Title: Cholestanol

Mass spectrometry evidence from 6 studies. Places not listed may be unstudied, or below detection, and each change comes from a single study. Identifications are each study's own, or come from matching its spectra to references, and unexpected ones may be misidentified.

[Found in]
feces (Andrias davidianus) — 1 study
blood plasma (Homo sapiens) — 1 study
feces (Homo sapiens) — 1 study
feces (Mus musculus) — 1 study
anterior cortex (Mus musculus) — 1 study
cerebellum (Mus musculus) — 1 study
cerebral nuclei (Mus musculus) — 1 study
hippocampus (Mus musculus) — 1 study
diencephalon (Mus musculus) — 1 study
medulla oblongata (Mus musculus) — 1 study
midbrain (Mus musculus) — 1 study
olfactory bulb (Mus musculus) — 1 study
pons (Mus musculus) — 1 study
posterior cortex (Mus musculus) — 1 study
colon contents (Mus musculus) — 1 study